**PE P-18:0_18:0**

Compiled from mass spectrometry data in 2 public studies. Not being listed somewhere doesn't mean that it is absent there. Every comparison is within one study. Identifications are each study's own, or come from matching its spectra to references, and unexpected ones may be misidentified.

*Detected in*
* 786-O xenograft tumor (Homo sapiens with Mus musculus); 1 study
* colon contents (Mus musculus); 1 study
* colon contents (Mus musculus with Trichinella spiralis); 1 study